== Metabolites in the liver of 21-day-old vehicle-treated C57BL/6 mice (rows 1–455 of 911) ==

Liver was collected at postnatal day 21 from C57BL/6 pups that had received a daily oral sweetened-water vehicle since birth. Day 21 is the usual weaning age, when mice are changing over from milk to chow. The tissue was profiled by untargeted liquid chromatography-mass spectrometry against a library of authentic standards.

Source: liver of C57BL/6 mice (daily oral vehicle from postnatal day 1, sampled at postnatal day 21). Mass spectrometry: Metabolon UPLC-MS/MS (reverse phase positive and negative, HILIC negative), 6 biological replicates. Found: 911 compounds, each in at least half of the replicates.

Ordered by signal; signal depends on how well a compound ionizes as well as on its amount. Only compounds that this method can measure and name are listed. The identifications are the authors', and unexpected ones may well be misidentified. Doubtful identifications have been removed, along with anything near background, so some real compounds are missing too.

Rank	Molecule	Found in
1	Palmitic acid	6/6
2	Glutamic acid	6/6
3	Betaine	6/6
4	Linoleic acid	6/6
5	Oleic acid or Vaccenic acid	6/6
6	Proline	6/6
7	Malic acid	6/6
8	Arachidonic acid	6/6
9	Stearic acid	6/6
10	Glucose	6/6
11	Lactic acid	6/6
12	Leucine	6/6
13	Nicotinamide	6/6
14	Phenylalanine	6/6
15	Lysine	6/6
16	Methionine	6/6
17	Valine	6/6
18	Docosahexaenoic acid	6/6
19	Isoleucine	6/6
20	Alanine	6/6
21	Ornithine	6/6
22	Choline	6/6
23	Threonine	6/6
24	Aspartic acid	6/6
25	Glutathione	6/6
26	Succinic acid	6/6
27	PC 16:0_18:2	6/6
28	Taurine	6/6
29	Creatine	6/6
30	Carnitine	6/6
31	Xanthine	6/6
32	PC 16:0_20:4	6/6
33	Hypoxanthine	6/6
34	Phosphocholine	6/6
35	Tyrosine	6/6
36	ADMA or SDMA	6/6
37	Phosphate	6/6
38	Tryptophan	6/6
39	Serine	6/6
40	Glycine	6/6
41	PC 16:0_22:6	6/6
42	Glycerophosphocholine	6/6
43	MG 18:2	6/6
44	GABA	6/6
45	Gulonic acid (tentative)	6/6
46	Stachydrine	6/6
47	FA 18:3	6/6
48	Maltose	6/6
49	Threonic acid	6/6
50	5-Aminovaleric acid betaine	6/6
51	PC 18:0_18:2 (tentative)	6/6
52	LPC 16:0	6/6
53	Lyxonic acid	6/6
54	FA 20:3	6/6
55	FA 22:5	6/6
56	Palmitoleic acid	6/6
57	PC 18:0_20:4	6/6
58	Glutathione disulfide	6/6
59	Trigonelline	6/6
60	PC 16:0_18:1	6/6
61	FA 22:4	6/6
62	FA 20:2	6/6
63	4-(Methylamino)butanoic acid	6/6
64	LPI 18:0	6/6
65	Uridine	6/6
66	Myristic acid	6/6
67	MG 18:1	6/6
68	LPE 20:4 (tentative)	6/6
69	LPE 22:6 (tentative)	6/6
70	4-Guanidinobutanoic acid	6/6
71	Inosine	6/6
72	Glutamine	6/6
73	LPC 18:0	6/6
74	PE 18:0_20:4	6/6
75	EPA	6/6
76	Tauromuricholic acid	6/6
77	PC 18:0_22:6	6/6
78	Maltotriose	6/6
79	Pantothenic acid	6/6
80	Taurocholic acid	6/6
81	Uracil	6/6
82	Fumaric acid	6/6
83	LPC 18:2	6/6
84	Galactonic acid	6/6
85	PC 16:0_20:3 (tentative)	6/6
86	LPE 18:0	6/6
87	1-Pyrroline-5-carboxylic acid	6/6
88	PE 16:0_22:6 (tentative)	6/6
89	Heptadecanoic acid	6/6
90	Mannose	6/6
91	Gluconic acid	6/6
92	LPI 20:4 (tentative)	6/6
93	Betaine aldehyde	6/6
94	PI 18:0_20:4	6/6
95	FA 20:1	6/6
96	Ribose	6/6
97	PC 18:2_20:4 (tentative)	6/6
98	PC 18:2_18:2	6/6
99	PC 16:0_16:0	6/6
100	Dimethylglycine	6/6
101	Asparagine	6/6
102	Thiamine	6/6
103	SM 34:1;O2	6/6
104	Pro-Pro	6/6
105	MG 16:0	6/6
106	Cystathionine	6/6
107	N6,N6,N6-Trimethyllysine	6/6
108	PE 16:0_20:4 (tentative)	6/6
109	Pyroglutamic acid	6/6
110	Histidine	6/6
111	Cholesterol	6/6
112	Citrulline	6/6
113	beta-Alanine	6/6
114	SM 18:1;O2/24:1 or SM 18:2;O2/24:0 (tentative)	6/6
115	PC 16:1_18:2 (tentative)	6/6
116	LPE 16:0	6/6
117	Pipecolic acid	6/6
118	Arabonic acid or Xylonic acid	6/6
119	Homostachydrine (tentative)	6/6
120	Glycerophosphoglycerol	6/6
121	trans-4-Hydroxyproline	6/6
122	PC 18:0_20:3 (tentative)	6/6
123	Cysteine	6/6
124	Fructose	6/6
125	PC 18:0_18:1	6/6
126	LPC 18:1	6/6
127	PC 18:2_22:6 (tentative)	6/6
128	MG 20:4	6/6
129	Glycerol 3-phosphate	6/6
130	PC 16:0_20:5 (tentative)	6/6
131	4-Pyridoxic acid	6/6
132	Mannitol or Sorbitol	6/6
133	CAR 5:0;DC	6/6
134	PC 18:1_18:2 (tentative)	6/6
135	Deoxycarnitine	6/6
136	Adenosine	6/6
137	PC 18:1_22:6 (tentative)	6/6
138	Cer 18:1;O2/16:0	6/6
139	beta-Muricholic acid	6/6
140	CAR 6:0;DC	6/6
141	Urea	6/6
142	Ascorbic acid	6/6
143	FA 24:6	6/6
144	N-Acetylalanine	6/6
145	Sarcosine	6/6
146	Methyl phosphate	6/6
147	PE 18:0_18:2 (tentative)	6/6
148	LPC 20:4 (tentative)	6/6
149	N-Acetylglucosamine or N-Acetylgalactosamine	6/6
150	Ergothioneine	6/6
151	LPI 16:0	6/6
152	Guanidoacetic acid	6/6
153	LPE 18:0 (tentative)	6/6
154	Cysteine-glutathione disulfide	6/6
155	SM 42:3;O2 (tentative)	6/6
156	Glucuronic acid	6/6
157	N6-Methyllysine	6/6
158	LPE 18:2 (tentative)	6/6
159	PC 16:0_18:3 (tentative)	6/6
160	LPC 22:6 (tentative)	6/6
161	CAR 4:0;OH	6/6
162	Glyceric acid	6/6
163	Spermidine	6/6
164	Allantoin	6/6
165	N-Monomethylarginine	6/6
166	PS 18:0_20:4	6/6
167	PE 18:1_20:4 (tentative)	6/6
168	Pantetheine 4'-phosphate	6/6
169	Sulfate (tentative)	6/6
170	AMP	6/6
171	Maltotetraose	6/6
172	Cytidine	6/6
173	myo-Inositol	6/6
174	Adenosine 2'-phosphate	6/6
175	FA 17:1	6/6
176	Erythronic acid (tentative)	6/6
177	3-Hydroxy-3-methylglutaric acid	6/6
178	Adenine	6/6
179	Pentadecanoic acid	6/6
180	LPC 18:2 (tentative)	6/6
181	PC 17:0_18:2 (tentative)	6/6
182	LPE 18:1	6/6
183	SM 18:1;O2/23:0 (tentative)	6/6
184	PE 18:0_22:6 (tentative)	6/6
185	Lauric acid	6/6
186	Pimeloylcarnitine or 3-Methyladipoylcarnitine	6/6
187	Sedoheptulose	6/6
188	5-Aminopentanoic acid	6/6
189	3-Aminoisobutyric acid	6/6
190	alpha-Tocopherol	6/6
191	PC 16:0_16:1 (tentative)	6/6
192	CAR 2:0	6/6
193	PE 16:0_18:2	6/6
194	DG 18:2_22:6 (tentative)	6/6
195	Pro-Gly	6/6
196	Methionine sulfoxide	6/6
197	N-Acetylglutamic acid	6/6
198	Thioproline	6/6
199	3-Hydroxybutyric acid	6/6
200	Creatinine	6/6
201	PC 14:0_20:4 (tentative)	6/6
202	LPC 18:1 (tentative)	6/6
203	Dehydroascorbic acid	6/6
204	SM 18:1;O2/22:0 (tentative)	6/6
205	N6,N6-Dimethyllysine	6/6
206	12-HETE	6/6
207	Pyridoxal	6/6
208	Gly-Pro	6/6
209	3-Methylhistidine	6/6
210	N-Lactoylleucine	6/6
211	N-Acetylglutamine	6/6
212	PC 18:2_18:3 (tentative)	6/6
213	Imidazolepropionic acid	6/6
214	Ribitol	6/6
215	SM 18:1;O2/18:0	6/6
216	Ribonic acid	6/6
217	3-Hydroxyoleic acid (tentative)	6/6
218	Arachidic acid	6/6
219	Retinol	6/6
220	PI 16:0_20:4 (tentative)	6/6
221	S-Methylglutathione	6/6
222	Sphingosine	6/6
223	PC 16:0_18:0	6/6
224	LPS 18:0 (tentative)	6/6
225	Saccharopine	6/6
226	FA 16:2	6/6
227	1-Methyl-4-imidazoleacetic acid	6/6
228	Xanthosine	6/6
229	6-Phosphogluconic acid	6/6
230	Stearidonic acid	6/6
231	Equol sulfate	6/6
232	PC 15:0_18:2 (tentative)	6/6
233	Taurochenodeoxycholic acid	6/6
234	CAR 3:0	6/6
235	PS 18:0_22:6 (tentative)	6/6
236	N-Palmitoyltaurine	6/6
237	S-Adenosylhomocysteine	6/6
238	gamma-Carboxyglutamic acid	6/6
239	PE 18:1_22:6 (tentative)	6/6
240	2-Hydroxypalmitic acid	5/6
241	PE 18:1_18:2 (tentative)	6/6
242	FA 19:1	6/6
243	3-Hydroxyhexadecanoic acid	6/6
244	2-Hydroxybutyric acid or 2-Hydroxyisobutyric acid	6/6
245	N-Acetylmethionine	6/6
246	Glycerophosphoethanolamine	6/6
247	Kynurenine	6/6
248	FA 22:1	6/6
249	DG 18:2_18:2 (tentative)	6/6
250	SM 18:0;O2/16:0 (tentative)	6/6
251	DG 18:2_20:4 (tentative)	6/6
252	CMP	6/6
253	N-Lactoyl-phenylalanine	6/6
254	LPC 16:0 (tentative)	6/6
255	5'-Methylthioadenosine	6/6
256	S-Methylmethionine	6/6
257	PC 14:0_16:0	6/6
258	N-Lactoylvaline	6/6
259	PC 18:0_22:5 (tentative)	6/6
260	Ophthalmic acid	6/6
261	Pro-Hyp	6/6
262	MG 22:6	6/6
263	LPG 18:1 (tentative)	6/6
264	LPI 18:0 (tentative)	6/6
265	3-Amino-2-piperidone	6/6
266	N-Palmitoylglycine	6/6
267	Glycerol	6/6
268	SM 38:1;O2 (tentative)	6/6
269	Nicotinic acid	6/6
270	Methylsuccinic acid	6/6
271	Carnosine	6/6
272	Phosphoethanolamine	6/6
273	Cys-Gly	6/6
274	Ethylmalonic acid	6/6
275	Pterin	6/6
276	2-Keto-gulonic acid	6/6
277	HexCer 18:1;O2/16:0	6/6
278	Nonadecanoic acid	6/6
279	LPG 16:0 (tentative)	6/6
280	LPE 18:1 (tentative)	6/6
281	FA 22:2	6/6
282	LPG 18:2 (tentative)	6/6
283	N-Arachidonoyl taurine	6/6
284	MG 20:3	6/6
285	PC 17:0_18:1 (tentative)	6/6
286	Cer 42:3;O2 (tentative)	6/6
287	FAD	6/6
288	N-Acetyltaurine	6/6
289	Tauroursodeoxycholic acid	6/6
290	CAR 20:4	6/6
291	Cer 18:1;O2/18:0 (tentative)	6/6
292	3-Hydroxyadipic acid	6/6
293	N-Methylproline	6/6
294	Anthranilic acid	6/6
295	Cer 18:0;O2/16:0	6/6
296	Orotic acid	6/6
297	N-Oleoyl taurine	6/6
298	Formiminoglutamic acid	6/6
299	CAR 5:0	6/6
300	Argininic acid (tentative)	6/6
301	3-Phosphoglyceric acid	6/6
302	2-Hydroxyglutaric acid	6/6
303	1-Methylhistidine	6/6
304	PC 17:0_20:4 (tentative)	6/6
305	SM 18:1;O2/22:1 or SM 18:2;O2/22:0 or SM 16:1;O2/24:1 (tentative)	6/6
306	LPC 16:1 (tentative)	6/6
307	MG 16:1 (tentative)	6/6
308	SM 18:1;O2/24:0	6/6
309	DG 18:1_18:2	6/6
310	N-Acetylhistidine	6/6
311	PC 15:0_22:6 (tentative)	6/6
312	2-Aminoadipic acid	6/6
313	Hypotaurine	6/6
314	PC 38:2 (tentative)	6/6
315	Pro-Ala	6/6
316	MG 18:3	6/6
317	2-Hydroxystearic acid	6/6
318	Fructoselysine	6/6
319	LPI 18:1	6/6
320	3-Hydroxyisovalerylcarnitine	6/6
321	Citric acid	6/6
322	Linoleoylglycine	6/6
323	2,4-Dihydroxybutanoic acid	6/6
324	PG 16:0_18:1	6/6
325	CAR 18:2 (tentative)	6/6
326	Sphingadienine	6/6
327	PE 16:0_18:1	6/6
328	Trimethylamine N-oxide	6/6
329	Glutaric acid	6/6
330	CAR 16:0	6/6
331	1-Methyladenosine	6/6
332	Phosphoenolpyruvic acid	6/6
333	Arabitol or Xylitol	6/6
334	Pyridoxamine 5'-phosphate	6/6
335	Taurohyodeoxycholic acid	6/6
336	LPC 18:3 (tentative)	6/6
337	PE P-16:0/20:4 (tentative)	6/6
338	2-Hydroxyadipic acid	6/6
339	Betonicine	6/6
340	Palmitoylethanolamide	6/6
341	LPE 20:5 (tentative)	6/6
342	MG 22:6 (tentative)	6/6
343	Daidzein	6/6
344	Arginine	6/6
345	SM 41:2;O2 (tentative)	6/6
346	N-Acetylthreonine	6/6
347	Guanosine	6/6
348	Taurodeoxycholic acid	3/6
349	2-Oxoglutaric acid	6/6
350	PI 18:1_20:4 (tentative)	6/6
351	N1-Acetylspermidine or N8-Acetylspermidine	6/6
352	CAR 18:0	6/6
353	PE 18:2_22:6 (tentative)	6/6
354	Galactosylhydroxylysine	6/6
355	13-HODE or 9-HODE	6/6
356	Nicotinic acid riboside	6/6
357	LPE 20:3 (tentative)	6/6
358	PC 18:0_22:4 (tentative)	6/6
359	2-O-Methylascorbic acid	6/6
360	Malonic acid	6/6
361	PC O-16:0/16:0 (tentative)	6/6
362	gamma-Glu-Glu	6/6
363	N-Acetylaspartic acid	6/6
364	Glycerophosphoinositol (tentative)	6/6
365	Pyridoxamine	6/6
366	LPC 14:0	6/6
367	S-Adenosylmethionine	6/6
368	MG 14:0	6/6
369	N-Acetylphenylalanine	6/6
370	PG 16:0_18:2	6/6
371	PC 15:0_20:4 (tentative)	6/6
372	12-HEPE	6/6
373	N-Acetylserine	6/6
374	CAR 18:1	6/6
375	Dephospho-CoA	6/6
376	19,20-DiHDPA	6/6
377	Imidazolelactic acid	6/6
378	LPC 20:2 (tentative)	6/6
379	gamma-Glu-Cys	6/6
380	PE 18:2_20:4 (tentative)	6/6
381	N-Oleoylglycine	6/6
382	PE 18:0_22:5 (tentative)	6/6
383	Butyrylglycine	6/6
384	DG 16:0_22:6 (tentative)	6/6
385	PC 15:0_16:0 (tentative)	6/6
386	Capric acid	6/6
387	SM 33:1;O2 (tentative)	6/6
388	PE 18:0_20:3 (tentative)	6/6
389	DG 18:1_20:4 (tentative)	6/6
390	N1-Methyl-4-pyridone-3-carboxamide	6/6
391	Indoxyl sulfate	6/6
392	PE P-18:0/20:4 (tentative)	6/6
393	2,3-Dihydroxybutyric acid	6/6
394	epsilon-(gamma-Glutamyl)lysine	6/6
395	2-Hydroxy-3-methylbutyric acid	6/6
396	N-Glycolylneuraminic acid	6/6
397	PS 18:0_18:2	6/6
398	3-Methylcytidine	6/6
399	SM 18:2;O2/16:0 or SM 18:1;O2/16:1 (tentative)	6/6
400	gamma-Glu-Leu	6/6
401	Succinylcarnitine	6/6
402	Serotonin	6/6
403	Riboflavin	6/6
404	Oleoyl ethanolamide	6/6
405	Oxindolylalanine	6/6
406	Thiamine monophosphate	6/6
407	PI 16:0_18:2	6/6
408	14-HDoHE or 17-HDoHE	6/6
409	3-Hydroxystearic acid	6/6
410	Pentonic acid (tentative)	6/6
411	PS 16:0_20:4	6/6
412	PE 18:0_22:4 (tentative)	6/6
413	Valerylglycine	6/6
414	FA 14:2 (tentative)	6/6
415	7-Methylguanine	6/6
416	SM 18:1;O2/14:0 or SM 16:1;O2/16:0 (tentative)	6/6
417	Cholesterol sulfate	6/6
418	C-Glycosyltryptophan	6/6
419	Guanine	6/6
420	3-Hydroxyisobutyric acid	6/6
421	gamma-Glu-Val	6/6
422	LPS 16:0 (tentative)	6/6
423	SM 35:1;O2	6/6
424	4-Hydroxyphenylpyruvic acid	6/6
425	PA 18:0_18:2 (tentative)	6/6
426	Linoleoyl ethanolamide	6/6
427	MG 20:2 (tentative)	6/6
428	16-Hydroxyhexadecanoic acid	6/6
429	3-Hydroxymyristic acid	6/6
430	PC O-16:0/20:4 (tentative)	6/6
431	LPG 18:0	6/6
432	PS 18:0_20:3 (tentative)	6/6
433	4-Hydroxyphenyllactic acid	6/6
434	PE 16:0_20:5 (tentative)	6/6
435	LPC 15:0 (tentative)	6/6
436	Stearoyl ethanolamide	6/6
437	12,13-DiHOME	6/6
438	Picolinic acid	6/6
439	N-Lactoyltyrosine	6/6
440	DG 18:0_20:4 (tentative)	6/6
441	Ribulose or Xylulose	6/6
442	CAR 3:0;DC	6/6
443	PC 18:1_20:3 (tentative)	6/6
444	gamma-Glu-Gly	6/6
445	Imidazoleacetic acid	6/6
446	DG 16:1_20:4 (tentative)	6/6
447	LPC 18:0 (tentative)	6/6
448	Sphinganine	6/6
449	Hexanoylglycine	6/6
450	3-Hydroxyisovaleric acid	6/6
451	3-(3-Hydroxyphenyl)propionic acid sulfate	6/6
452	LPC 20:3 (tentative)	6/6
453	2-Methylcitric acid or Homocitric acid	6/6
454	PE 18:0_18:1	6/6
455	1-Ribosylimidazoleacetic acid (tentative)	6/6

Betaine, a methyl donor made from choline largely in liver, ranks near the top, along with glucose; malto-oligosaccharides that can arise from glycogen are also present. Ornithine, citrulline and urea represent the urea cycle, and taurine-conjugated bile acids such as tauromuricholic and taurocholic acid are prominent, as expected for mouse liver.